Hex2Cer 18:1;O2/16:0

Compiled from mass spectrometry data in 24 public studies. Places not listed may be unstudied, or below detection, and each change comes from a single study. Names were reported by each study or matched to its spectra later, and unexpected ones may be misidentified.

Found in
- blood plasma (Homo sapiens): 3 studies
- blood serum (Homo sapiens): 3 studies
- lung (Canis lupus familiaris): 1 study
- lung (Canis lupus familiaris with Toxocara canis): 1 study
- colorectal tumor (Homo sapiens): 1 study
- NCI-H460 cells (Homo sapiens): 1 study
- HEC-1-B cells (Homo sapiens): 1 study
- N/TERT-1 cells (Homo sapiens): 1 study
- 786-O xenograft tumor (Homo sapiens with Mus musculus): 1 study
- gingiva (Homo sapiens): 1 study
- meningioma (Homo sapiens): 1 study
- AGS cells (Homo sapiens): 1 study
- AGS cells (Homo sapiens with Human gammaherpesvirus 4): 1 study
- OVCAR-8 cells (Homo sapiens): 1 study
- PANC-1 cells (Homo sapiens): 1 study
- SW1990 cells (Homo sapiens): 1 study
- EO771 cells (Mus musculus): 1 study
- skin wound (Mus musculus): 1 study
- spleen B cells (Mus musculus): 1 study
- skin (Mus musculus): 1 study
- C2C12 cells (Mus musculus): 1 study
- liver (Mus musculus): 1 study
- bone marrow-derived megakaryocytes (Mus musculus): 1 study

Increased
- human AGS gastric carcinoma cells | C6-ceramide vs DMSO, uninfected cells | 5.3-fold (n=3)
- human AGS gastric carcinoma cells | C6-ceramide vs DMSO, EBV-infected cells | 5.5-fold (n=3)
- mouse EO771 breast cancer cells | palmitoleic acid (5 µM, 2 days) vs DMSO | 1.9-fold (n=3)

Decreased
- human AGS gastric carcinoma cells | Epstein-Barr virus infected vs uninfected, both untreated | 2-fold (n=3)
- human blood plasma | FH-deficient RCC vs no-tumor controls | 1.7-fold (n=10)
- human blood plasma | FH-deficient RCC vs FH-wildtype RCC | 1.7-fold (n=10)